**Targeted metabolite levels in mouse liver tumours after antibody-mediated B cell depletion**

Liver tumours were taken from mice whose B cells had been depleted with an antibody against B220 (CD45R), a surface marker of B cells. The tissue was then profiled with a targeted panel of polar metabolites covering glycolysis, the pentose phosphate pathway, the TCA cycle, amino acids and nucleotides. The study proposes that tumour-secreted GDF15 recruits B cells, which then boost the tumour's salvage synthesis of pyrimidines and help it resist inhibitors of dihydroorotate dehydrogenase (DHODH), an enzyme of de novo pyrimidine synthesis.

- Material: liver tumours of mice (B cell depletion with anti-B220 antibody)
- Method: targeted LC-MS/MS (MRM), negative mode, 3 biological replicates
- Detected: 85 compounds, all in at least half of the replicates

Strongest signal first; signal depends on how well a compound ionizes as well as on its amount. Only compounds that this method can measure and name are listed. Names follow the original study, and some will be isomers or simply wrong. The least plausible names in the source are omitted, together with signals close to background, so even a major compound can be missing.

| rank | name | found in |
| --- | --- | --- |
| 1 | Pyroglutamic acid | 3/3 |
| 2 | Lactic acid | 3/3 |
| 3 | Ribose | 3/3 |
| 4 | Sedoheptulose 7-phosphate | 3/3 |
| 5 | Glucose | 3/3 |
| 6 | Glutamic acid | 3/3 |
| 7 | Aspartic acid | 3/3 |
| 8 | Proline | 3/3 |
| 9 | Asparagine | 3/3 |
| 10 | Glutathione disulfide | 3/3 |
| 11 | Serine | 3/3 |
| 12 | Ornithine | 3/3 |
| 13 | Ribulose 5-phosphate | 3/3 |
| 14 | Valine | 3/3 |
| 15 | Methionine | 3/3 |
| 16 | Glutamine | 3/3 |
| 17 | Glucose 6-phosphate | 3/3 |
| 18 | Threonine | 3/3 |
| 19 | Fructose 6-phosphate | 3/3 |
| 20 | Arginine | 3/3 |
| 21 | Alanine | 3/3 |
| 22 | Oxaloacetic acid | 3/3 |
| 23 | Citrulline | 3/3 |
| 24 | Uracil | 3/3 |
| 25 | Fructose 1,6-bisphosphate | 3/3 |
| 26 | Fumaric acid | 3/3 |
| 27 | Phenylalanine | 3/3 |
| 28 | Dihydroxyacetone phosphate | 2/3 |
| 29 | S-Adenosylmethionine | 3/3 |
| 30 | Tryptophan | 3/3 |
| 31 | Uridine | 3/3 |
| 32 | Glycerol 3-phosphate | 3/3 |
| 33 | Gluconic acid | 3/3 |
| 34 | Inosine | 3/3 |
| 35 | Malic acid | 3/3 |
| 36 | N-Acetylglucosamine 6-phosphate | 3/3 |
| 37 | Fructose | 3/3 |
| 38 | Glucuronic acid | 3/3 |
| 39 | Dimethylglycine | 3/3 |
| 40 | Hypoxanthine | 3/3 |
| 41 | N-Acetylglucosamine 1-phosphate | 3/3 |
| 42 | Oxalic acid | 3/3 |
| 43 | 6-Phosphogluconic acid | 3/3 |
| 44 | Aconitic acid | 3/3 |
| 45 | 2-Hydroxyglutaric acid | 3/3 |
| 46 | 3-Hydroxybutyric acid | 3/3 |
| 47 | Succinic acid | 3/3 |
| 48 | Glyceric acid | 3/3 |
| 49 | Nicotinamide | 3/3 |
| 50 | Creatine | 3/3 |
| 51 | Citric acid | 3/3 |
| 52 | 3-Phosphoglyceric acid | 3/3 |
| 53 | Erythrose 4-phosphate | 3/3 |
| 54 | Guanosine | 3/3 |
| 55 | ATP | 3/3 |
| 56 | Glycolic acid | 3/3 |
| 57 | GDP | 3/3 |
| 58 | Betaine | 3/3 |
| 59 | Choline | 3/3 |
| 60 | S-Adenosylhomocysteine | 3/3 |
| 61 | FAD | 3/3 |
| 62 | UMP | 3/3 |
| 63 | UDP-N-acetylglucosamine | 3/3 |
| 64 | ADP | 3/3 |
| 65 | GMP | 3/3 |
| 66 | 2-Oxoglutaric acid | 3/3 |
| 67 | Itaconic acid | 3/3 |
| 68 | Hydroxypropionic acid | 3/3 |
| 69 | NAD+ | 3/3 |
| 70 | AMP | 3/3 |
| 71 | GTP | 2/3 |
| 72 | Thiamine pyrophosphate | 3/3 |
| 73 | FMN | 3/3 |
| 74 | GABA | 3/3 |
| 75 | Adenosine | 3/3 |
| 76 | Creatinine | 3/3 |
| 77 | UDP-glucose | 3/3 |
| 78 | Nicotinamide riboside | 3/3 |
| 79 | UDP | 3/3 |
| 80 | ADP-ribose | 3/3 |
| 81 | NMN | 3/3 |
| 82 | NADP+ | 3/3 |
| 83 | UDP-glucuronic acid | 3/3 |
| 84 | Guanine | 2/3 |
| 85 | cAMP | 3/3 |

The top of the list is led by pyroglutamic acid, lactic acid and sugars such as ribose and the pentose-phosphate intermediate sedoheptulose 7-phosphate, followed by glucose and free amino acids, which is typical of a panel of this kind. Part of the pyroglutamic acid can form from glutamine and glutamate during extraction and analysis. Pyrimidine salvage substrates such as uracil and uridine are measured, alongside UMP.